**2'-Deoxymugineic acid**

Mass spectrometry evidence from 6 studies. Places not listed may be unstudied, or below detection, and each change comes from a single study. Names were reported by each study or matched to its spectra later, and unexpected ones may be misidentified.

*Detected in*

- grain (Oryza sativa) | 2 studies
- feces (Homo sapiens) | 1 study
- feces (Mus musculus) | 1 study
- developing grain (Oryza sativa) | 1 study
- leaf (Oryza sativa) | 1 study
- seedling shoot (Oryza sativa) | 1 study

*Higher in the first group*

- elevated temperature vs ambient, inferior spikelets at 15 days after flowering, in dehulled developing grains from inferior spikelets of field-grown rice: 4.2-fold (n=6)
- elevated temperature vs ambient, inferior spikelets at 30 days after flowering, in dehulled developing grains from inferior spikelets of field-grown rice: 2.9-fold (n=6)
- elevated temperature vs ambient, superior spikelets at 30 days after flowering, in dehulled developing grains from superior spikelets of field-grown rice: 1.9-fold (n=6)
- antibiotic treatment vs untreated, in feces of female C57BL/6J mice: 31-fold (n=8)

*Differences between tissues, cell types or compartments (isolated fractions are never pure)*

- superior vs inferior spikelet grains, ambient, 15 days after flowering, in Oryza sativa developing grain: 3.9-fold higher (n=6)